Title: TG 20:3_36:3

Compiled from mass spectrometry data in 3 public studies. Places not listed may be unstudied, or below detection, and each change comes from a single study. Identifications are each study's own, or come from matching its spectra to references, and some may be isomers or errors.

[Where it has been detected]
- blood serum (Homo sapiens) [1 study]
- blood plasma (Homo sapiens) [1 study]
- breast cancer cell lines (Homo sapiens) [1 study]